## PE O-36:2

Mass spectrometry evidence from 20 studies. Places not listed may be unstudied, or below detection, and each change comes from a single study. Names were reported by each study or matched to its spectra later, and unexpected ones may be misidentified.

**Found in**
  blood serum (Homo sapiens) [2 studies]
  young adult (Caenorhabditis elegans) [1 study]
  neuroblastoma PDX-derived organoid cells (Homo sapiens) [1 study]
  urine (Homo sapiens) [1 study]
  blood plasma (Homo sapiens) [1 study]
  esophageal squamous cell carcinoma cells (Homo sapiens) [1 study]
  brain organoids (Homo sapiens) [1 study]
  C2C12 cells (Mus musculus) [1 study]
  heart (Mus musculus) [1 study]
  inner ear (Mus musculus) [1 study]
  brown adipose tissue (Mus musculus) [1 study]
  trigeminal nerve (Mus musculus) [1 study]
  kidney (Mus musculus) [1 study]
  blood plasma (Mus musculus) [1 study]
  cerebral cortex (Mus musculus) [1 study]
  liver (Mus musculus) [1 study]
  ovary (Mytilus edulis) [1 study]
  testis (Mytilus edulis) [1 study]
  skeletal muscle satellite cells (Ovis aries) [1 study]

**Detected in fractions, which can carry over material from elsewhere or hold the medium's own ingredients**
  BV-2 cells, culture medium (Mus musculus) [1 study]

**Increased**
  insulin adipogenic induction vs uninduced — cultured skeletal muscle satellite cells isolated from longissimus dorsi of 1-day-old Hu sheep — 7.9x (n=6)

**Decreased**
  Scd1 knockout vs wild type, both differentiated for 96 h — mouse C2C12 cells — 1.6x (n=3)
  Scd1 knockout vs wild type, both differentiated with 10 µM oleic acid — mouse C2C12 cells — 1.6x (n=3)